Title: Phenyllactic acid

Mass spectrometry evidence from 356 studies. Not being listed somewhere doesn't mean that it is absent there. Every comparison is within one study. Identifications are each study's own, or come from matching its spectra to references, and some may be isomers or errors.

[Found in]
* blood serum (Mus musculus) | 40 studies
* blood serum (Homo sapiens) | 30 studies
* blood plasma (Homo sapiens) | 28 studies
* feces (Homo sapiens) | 26 studies
* feces (Mus musculus) | 23 studies
* blood plasma (Mus musculus) | 10 studies
* blood serum (Rattus norvegicus) | 10 studies
* cecal contents (Mus musculus) | 8 studies
* liver (Mus musculus) | 8 studies
* urine (Homo sapiens) | 7 studies
* cecal contents (Gallus gallus) | 6 studies
* saliva (Homo sapiens) | 6 studies
* colon contents (Mus musculus) | 5 studies
* rumen fluid (Bos taurus) | 4 studies
* blood plasma (Rattus norvegicus) | 4 studies
* intestinal contents (Mus musculus) | 3 studies
* blood serum (Sus scrofa) | 3 studies
* hindgut (Apis mellifera) | 2 studies
* blood serum (Bos taurus) | 2 studies
* blood serum (Gallus gallus) | 2 studies
* nasal lavage fluid (Homo sapiens) | 2 studies
* intestinal contents (Larimichthys crocea) | 2 studies
* gastrocnemius muscle (Mus musculus) | 2 studies
* urine (Mus musculus) | 2 studies
* quadriceps muscle (Mus musculus) | 2 studies
* brain (Mus musculus) | 2 studies
* rumen fluid (Ovis aries) | 2 studies
* feces (Rattus norvegicus) | 2 studies
* cultured cells (Saccharomyces cerevisiae) | 2 studies
* cultured cells (Staphylococcus aureus) | 2 studies
* intestinal contents (Acrossocheilus fasciatus) | 1 study
* mycelium (Aspergillus fumigatus) | 1 study
* cultured cells (Bacillus siamensis) | 1 study
* cultured cells (Bacteria) | 1 study
* whole organism (Bombyx mori) | 1 study
* Malpighian tubules (Bombyx mori) | 1 study
* whole larva (Bombyx mori) | 1 study
* rumen fluid (Bos grunniens) | 1 study
* jejunum (Bos grunniens) | 1 study
* jejunum (Bos grunniens with Escherichia coli) | 1 study
* jejunum (Bos grunniens with Escherichia coli with Pediococcus pentosaceus) | 1 study
* blood plasma (Bos taurus) | 1 study
* feces (Bos taurus) | 1 study
* blood plasma (Canis lupus familiaris) | 1 study
* rumen fluid (Capra hircus) | 1 study
* rectal contents (Capra hircus) | 1 study
* feces (Capra hircus) | 1 study
* antler tip mesenchyme (Cervus nippon) | 1 study
* root (Cucurbita pepo) | 1 study
* hindgut (Cyprinus carpio) | 1 study
* hindgut (Cyprinus carpio with Aeromonas hydrophila) | 1 study
* intestinal contents (Cyprinus carpio) | 1 study
* mycelium (Cytospora chrysosperma) | 1 study
* whole body (Drosophila melanogaster) | 1 study
* floral nectar (Eriobotrya japonica) | 1 study
* honey (Eriobotrya japonica) | 1 study
* cultured cells (Escherichia coli) | 1 study
* blood serum (Felis catus) | 1 study
* feces (Felis catus) | 1 study
* blood plasma (Gallus gallus) | 1 study
* blood plasma (Gallus gallus with Mycoplasma synoviae) | 1 study
* jejunal contents (Gallus gallus) | 1 study
* mycelium (Glomerella cingulata) | 1 study
* fermented soybean (Glycine max) | 1 study
* tempeh (Glycine max with Rhizopus sp.) | 1 study
* HEK293 cells (Homo sapiens) | 1 study
* HCCLM3 cells (Homo sapiens) | 1 study
* carotid atherosclerotic plaque (Homo sapiens) | 1 study
* vaginal secretion (Homo sapiens) | 1 study
* colostrum (Homo sapiens) | 1 study
* dried blood spot (Homo sapiens) | 1 study
* diabetic foot ulcer (Homo sapiens with Staphylococcus aureus) | 1 study
* seminal plasma (Homo sapiens) | 1 study
* kidney (Homo sapiens) | 1 study
* vitreous humor (Homo sapiens) | 1 study
* sputum (Homo sapiens) | 1 study
* Ramos cells (Homo sapiens) | 1 study
* PC-3M cells (Homo sapiens) | 1 study
* skin (Homo sapiens) | 1 study
* patient-derived xenograft tumor (Homo sapiens with Mus musculus) | 1 study
* SCC13 cells (Homo sapiens) | 1 study
* semen (Homo sapiens) | 1 study
* MCF-7 cells (Homo sapiens) | 1 study
* MDA-MB-231 cells (Homo sapiens) | 1 study
* cervicovaginal fluid (Homo sapiens) | 1 study
* glioblastoma xenograft (Homo sapiens with Mus musculus) | 1 study
* colorectum (Homo sapiens) | 1 study
* follicular fluid (Homo sapiens) | 1 study
* pancreas (Homo sapiens) | 1 study
* Panc 10.05 cells (Homo sapiens) | 1 study
* feces (Manis javanica with Manis pentadactyla) | 1 study
* seed (Medicago truncatula) | 1 study
* intestinal contents (Micropterus salmoides) | 1 study
* hepatocellular carcinoma (Mus musculus) | 1 study
* feces (Mus musculus with Rhizopus microsporus) | 1 study
* feces (Mus musculus with Limosilactobacillus fermentum) | 1 study
* colon (Mus musculus) | 1 study
* lung (Mus musculus) | 1 study
* intestinal contents (Mus musculus with Escherichia coli) | 1 study
* stomach (Mus musculus) | 1 study
* lens fiber cells (Mus musculus) | 1 study
* skeletal muscle (Mus musculus) | 1 study
* prostate (Mus musculus) | 1 study
* placenta (Mus musculus) | 1 study
* fetal serum (Mus musculus) | 1 study
* embryonic fibroblasts (Mus musculus) | 1 study
* striatum (Mus musculus) | 1 study
* heart (Mus musculus) | 1 study
* kidney (Mus musculus) | 1 study
* leaf (Nicotiana tabacum with Bacillus velezensis) | 1 study
* blood serum (Oreochromis niloticus) | 1 study
* blood plasma (Oryctolagus cuniculus) | 1 study
* grain (Oryza sativa) | 1 study
* blood plasma (Ovis aries) | 1 study
* colonic contents (Ovis aries) | 1 study
* rumen contents (Ovis aries) | 1 study
* feces (Panthera tigris altaica) | 1 study
* mycelium (Penicillium italicum) | 1 study
* liver (Rattus norvegicus) | 1 study
* colon (Rattus norvegicus) | 1 study
* cecal content (Rattus norvegicus) | 1 study
* esophagus (Rattus norvegicus) | 1 study
* urine (Rattus norvegicus) | 1 study
* feces (Rhinolophus ferrumequinum) | 1 study
* cultured cells (Salmonella enterica) | 1 study
* intestine (Seriola dumerili) | 1 study
* intestinal contents (Siniperca chuatsi) | 1 study
* shoot (Solanum tuberosum) | 1 study
* cultured cells (Streptococcus pneumoniae) | 1 study
* cultured cells (Streptomyces virginiae) | 1 study
* biceps femoris muscle (Sus scrofa) | 1 study
* feces (Sus scrofa) | 1 study
* blood plasma (Sus scrofa) | 1 study
* cervix (Sus scrofa) | 1 study
* jejunum (Sus scrofa) | 1 study
* heart (Sus scrofa) | 1 study
* feces (Taeniopygia guttata) | 1 study
* feces (Trachemys scripta elegans) | 1 study
* semen (Tursiops truncatus) | 1 study
* seminal plasma (Tursiops truncatus) | 1 study
* leaf (Undaria pinnatifida) | 1 study
* compost (microbial community) | 1 study
* aerobic granular sludge (microbial community) | 1 study
* soil (microbial community with Glycine max) | 1 study
* cultured cells (microbial community) | 1 study
* enrichment culture (microbial community) | 1 study
* hindgut (microbial community with Apis mellifera) | 1 study
* anammox biofilm (microbial community) | 1 study
* facial skin (microbial community with Mus musculus) | 1 study
* agricultural soil (microbial community) | 1 study
* fermented soybean (microbial community with Glycine max) | 1 study
* fermented vegetable (microbial community with Brassica napus with Allium chrysanthum) | 1 study
* supragingival dental plaque (microbial community with Homo sapiens) | 1 study
* stinky tofu brine (microbial community with Glycine max) | 1 study

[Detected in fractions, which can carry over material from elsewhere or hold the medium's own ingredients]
* cultured cells, culture medium (Enterococcus faecalis) | 2 studies
* cultured cells, culture medium (Enterococcus faecium) | 2 studies
* cultured cells, culture medium (Saccharomyces cerevisiae) | 2 studies
* cultured cells, culture medium (Akkermansia muciniphila) | 1 study
* cultured cells, culture medium (Bacillus sp. HC-1) | 1 study
* cultured cells, extracellular vesicles (Bacillus subtilis) | 1 study
* cultured cells, culture medium (Bacillus subtilis) | 1 study
* cultured cells, culture medium (Bifidobacterium longum) | 1 study
* flower, culture medium (Dendrobium officinale) | 1 study
* culture medium (Escherichia coli) | 1 study
* cultured cells, culture medium (Gordonia sp. HAEJ-1) | 1 study
* Ect1/E6E7 cells, culture medium (Homo sapiens with Lactobacillus crispatus) | 1 study
* End1/E6E7 cells, culture medium (Homo sapiens with Lactobacillus crispatus) | 1 study
* VK2/E6E7 cells, culture medium (Homo sapiens with Lactobacillus crispatus) | 1 study
* adipocytes, culture medium (Homo sapiens) | 1 study
* gastric cancer organoids, culture medium (Homo sapiens) | 1 study
* Caco-2 cells, culture medium (Homo sapiens) | 1 study
* cultured cells, culture medium (Klebsiella aerogenes) | 1 study
* cultured cells, culture medium (Lacticaseibacillus rhamnosus) | 1 study
* cultured cells, culture medium (Lactobacillus crispatus) | 1 study
* cultured cells, outer membrane vesicles (Lactococcus lactis) | 1 study
* cultured cells, culture medium (Leucobacter sp. HA-1 with Bacillus sp. HC-1) | 1 study
* cultured cells, culture medium (Leucobacter sp. HA-1 with Gordonia sp. HAEJ-1) | 1 study
* cultured cells, culture medium (Limosilactobacillus fermentum) | 1 study
* cultured cells, culture medium (Morganella morganii) | 1 study
* MSIE cells, culture medium (Mus musculus) | 1 study
* root, root exudates (Musa acuminata) | 1 study
* cultured cells, culture medium (Myxococcus xanthus) | 1 study
* cultured cells, culture medium (Proteus mirabilis) | 1 study
* cultured cells, culture medium (Providencia stuartii) | 1 study
* root, root exudate (Prunus persica) | 1 study
* cultured cells, culture medium (Pseudarthrobacter oxydans) | 1 study
* cultured cells, culture medium (Rhizopus microsporus) | 1 study
* cultured cells, culture medium (Saccharomyces cerevisiae with Weissella confusa) | 1 study
* cultured cells, culture medium (Sphingomonas montis) | 1 study
* cultured cells, culture medium (Staphylococcus aureus) | 1 study
* cultured cells, culture medium (Staphylococcus epidermidis) | 1 study
* cultured cells, culture medium (Staphylococcus saprophyticus) | 1 study
* cultured cells, culture medium (Weissella confusa) | 1 study

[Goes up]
* hepatocellular carcinoma vs healthy donors, in human blood plasma: 1.7× (n=35)
* spontaneously hypertensive rats vs Wistar-Kyoto rats, in blood plasma of 40-week-old rats: 2.6× (n=6)
* control purified diet vs chow, at baseline (0 h), in blood serum of mice: 2.1× (n=5)
* ApcMin/+ vs wild type, both on a high-fat diet, in blood serum of male mice on a 60% high-fat diet: 3.2× (n=6)
* endurance athletes vs untrained men, at rest, in venous blood serum of healthy adult men: 1.7× (n=7)
* gefitinib vs untreated, in NSCLC model, in serum of mice: 1.9× (n=8)
* podophyllotoxin (20 mg/kg/day) vs control, in serum of Sprague-Dawley rats: 2.4× (n=7)
* fatal vs asymptomatic COVID-19, in serum of adult COVID-19 patients without major comorbidities: 1.7× (n=16)
* liver cirrhosis vs healthy, in human blood serum: 1.6× (n=26)
* broth after Fusobacterium mortiferum growth vs uninoculated broth, in brain heart infusion broth culture medium of Fusobacterium mortiferum ATCC 25557: 19× (n=4)
* uric acid (6400 µmol/L, 48 h) vs MRS medium alone, in conditioned MRS medium of Lacticaseibacillus rhamnosus M2b cultures: 4× (n=6)
* Weissella confusa-conditioned medium vs fresh YPDM, in culture supernatant of Saccharomyces cerevisiae F23: 2.2× (n=3)
* human serum vs RPMI medium, in Staphylococcus aureus strain BPH2819 cells: 2× (n=6)
* manganese stress vs untreated, in Streptococcus pneumoniae D39 cells grown in chemically defined medium: 2× (n=6)
* zinc stress vs untreated, in Streptococcus pneumoniae D39 cells grown in chemically defined medium: 4.2× (n=6)
* E. coli-conditioned vs fresh DMEM/F12 medium, in DMEM/F12 culture medium: 2.9× (n=5)
* live L. crispatus (24 h) vs untreated, in culture supernatant of human Ect1/E6E7 ectocervical epithelial cells: quantified only in Ecto + L. crispatus (n=3)
* live L. crispatus (24 h) vs untreated, in culture supernatant of human End1/E6E7 endocervical epithelial cells: quantified only in Endo + L. crispatus (n=3)
* 6 months vs baseline (under 16 weeks), vaginally delivered non-allergic infants, in feces of human infants at risk of allergy: 1.7× (n=39)
* paeonol 50 mg/kg vs vehicle, both with 3% DSS colitis, in feces of male BALB/c mice: 2.4× (n=7)
* paeonol 100 mg/kg vs vehicle, both with 3% DSS colitis, in feces of male BALB/c mice: 3.2× (n=8)
* inflammatory bowel disease vs healthy controls, in human feces: 10× (n=43)
* pulmonary tuberculosis vs healthy, in feces of adults: 4.6× (n=13)
* day 20 post-fermentation vs day 5 pre-fermentation, in black soybeans during Sojae Semen Praeparatum fermentation: 5.1× (n=3)
* fermentation day 20 vs day 0, in Huang Suan fermented vegetable made from young rapeseed pods and Allium chrysanthum: 2700× (n=3)
* colonized with full BeeCom vs microbiota-deprived, in hindguts of gnotobiotic Apis mellifera carnica worker bees: 2× (n=10)
* loquat honey vs loquat nectar, in mature loquat (Eriobotrya japonica) honey made by honey bees vs floral nectar of loquat (Eriobotrya japonica): 1.9× (n=3)
* ccRCC tumour vs adjacent normal kidney, in surgically resected human kidney tissue from clear cell renal cell carcinoma patients: 13× (n=11)
* postnatal day 9 vs postnatal day 6, in lenses of wild-type C57BL/6J mice: 1.8× (n=4)
* PDAC tumor vs non-tumor pancreatic tissue, in pancreatic tissue from patients with pancreatic ductal adenocarcinoma: 1.5× (n=33)
* KMT9α siRNA knockdown vs control siRNA (72 h), in human PC-3M prostate cancer cells: 5.9× (n=6)
* hydrogen-rich water vs water, both with 200 mM NaCl (1 day), in roots of Cucurbita pepo cv. Xinhu 105 seedlings: 1.9× (n=3)
* lactating cows vs growing heifers, normal period, in rumen fluid of lactating Holstein cows vs rumen fluid of Holstein growing heifers: 3.6× (n=6)
* acute wound edge day 7 vs unwounded skin, in skin biopsies from the lower leg of older human adults: 2.3× (n=13)
* acute wound edge day 7 vs day 1, in skin biopsies from the lower leg of older human adults: 2.8× (n=13)
* 15 days vs 0 days of fermentation, in Changsha stinky tofu fermentation brine: 1.6× (n=6)
* sonication 30 min at 20 °C vs no sonication, in tempe made from Glycine max soybeans fermented with a Rhizopus starter: 3.3× (n=3)
* sonication 45 min at 20 °C vs no sonication, in tempe made from Glycine max soybeans fermented with a Rhizopus starter: 4.9× (n=3)
* live G. vaginalis vs untreated, in culture supernatant of human THP-1 monocytic cells: quantified only in THP-1 + G. vaginalis (n=3)
* live L. crispatus vs untreated, in culture supernatant of human THP-1 monocytic cells: quantified only in THP-1 + L. crispatus (n=3)
* ultra-processed diet vs unprocessed diet (2 weeks each, crossover), in urine (spot and 24-h) of adults in an inpatient feeding trial: 2× (n=20)
* TCDD 10 µg/kg vs sesame oil vehicle (every 4 days, day 26), in urine of female C57BL/6 mice: 2.3× (n=5)
* TCDD 30 µg/kg vs sesame oil vehicle (every 4 days, day 26), in urine of female C57BL/6 mice: 3.4× (n=4)
* live L. crispatus (24 h) vs untreated, in culture supernatant of human VK2/E6E7 vaginal epithelial cells: quantified only in VK2 + L. crispatus (n=3)

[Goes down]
* TDP-43 ALS model vs wild type, in blood plasma of 12-week-old C57BL/6J mice: 1.6× (n=8)
* surgically induced knee osteoarthritis vs normal control, in blood plasma of female Sprague Dawley rats: 3.3× (n=6)
* intratracheal LPS (8 h) vs saline, in serum of male C57BL/6 mice: 3.7× (n=5)
* lactating cows vs heifers, both under normal conditions, in blood serum of Holstein dairy cattle: 2× (n=6)
* Leucobacter sp. HA-1 grown vs uninoculated, in medium with Gordonia sp. HAEJ-1 lysate, in culture supernatant of 1/10 LB medium supplemented with Gordonia sp. HAEJ-1 cell-lysate supernatant: 2.4× (n=3)
* spxB mutant vs wild type, in Streptococcus pneumoniae D39 cells grown in chemically defined medium: 2.7× (n=6)
* RIOK1 knockout vs control, in human HCCLM3 hepatocellular carcinoma cells: 1.8× (n=5)
* BeeCom lacking Lactobacillus vs full BeeCom, in hindguts of gnotobiotic Apis mellifera carnica worker bees: 1.8× (n=8)
* methylation-defective PKM2 (3RK) vs wild-type PKM2, both re-expressed in PKM2 knockout cells, in human MCF-7 breast cancer cells: 1.6× (n=4)
* summer heat stress vs normal period, heifers, in rumen fluid of Holstein heifers: 2.2× (n=6)
* gonadotropin-treated idiopathic hypogonadotropic hypogonadism vs healthy, in seminal plasma of men: 2.3× (n=13)
* 60 days vs 0 days of fermentation, in Changsha stinky tofu fermentation brine: 1.8× (n=6)
* high sugar diet (7 days) vs control diet, both fasted, in bodies (thorax and abdomen) of adult male Drosophila melanogaster (w1118CS): 2.3× (n=5)